# Serum metabolites in Sprague-Dawley rats kept at high humidity for 14 days versus standard humidity (LC-MS, negative mode)

Male Sprague-Dawley rats were kept in a climate chamber at 90% relative humidity and 22 °C for 14 days, and their serum was compared with that of rats housed at about 60% humidity. The study explores high humidity, a climate factor linked to disease in traditional Chinese medicine ('dampness'), and asks whether it alters gut microbiota and microbially linked host metabolites. Serum extracts were profiled by untargeted reversed-phase LC-MS in negative ion mode.

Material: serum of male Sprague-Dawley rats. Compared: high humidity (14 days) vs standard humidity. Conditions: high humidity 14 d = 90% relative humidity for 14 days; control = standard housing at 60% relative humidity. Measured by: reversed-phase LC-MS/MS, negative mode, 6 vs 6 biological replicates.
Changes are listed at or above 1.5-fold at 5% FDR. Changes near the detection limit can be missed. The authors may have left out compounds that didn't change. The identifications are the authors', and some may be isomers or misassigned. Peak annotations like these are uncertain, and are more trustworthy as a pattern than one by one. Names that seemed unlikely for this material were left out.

Of 14 compounds tested, 3 were higher and 1 lower in “high humidity 14 d” than in “control”.

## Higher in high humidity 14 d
compound,fold change,q
Xanthosine,3.7×,0.03
Hyocholic acid,3×,0.03
Citric acid,1.5×,0.04

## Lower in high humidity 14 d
metabolite,fold change,q
LPE 18:2,1.5×,0.03

The largest rise is in xanthosine, a purine nucleoside, followed by hyocholic acid, a 6-hydroxylated bile acid whose levels depend partly on gut bacteria. A modest rise in citric acid and a fall in the lysophospholipid LPE 18:2 are also seen. The deposited table covers a limited set of annotated metabolites, and a single control group served for all exposure durations, so controls were not matched in age to each time point.